**4-Hydroxyphenylacetylglutamine**

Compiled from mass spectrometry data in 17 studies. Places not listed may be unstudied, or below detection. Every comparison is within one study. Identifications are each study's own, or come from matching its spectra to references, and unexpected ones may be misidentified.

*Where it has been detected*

- blood plasma (Homo sapiens)  10 studies
- blood serum (Homo sapiens)  5 studies
- urine (Homo sapiens)  3 studies
- pancreas (Homo sapiens)  1 study

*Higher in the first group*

- human EDTA blood plasma from adults in HLA-identical sibling stem cell transplant pairs; transplant recipients without GVHD (day 90) vs healthy sibling donors: 2-fold (n=30)
- human EDTA blood plasma from adults in HLA-identical sibling stem cell transplant pairs; transplant recipients at acute GVHD onset vs healthy sibling donors: 2.2-fold (n=26)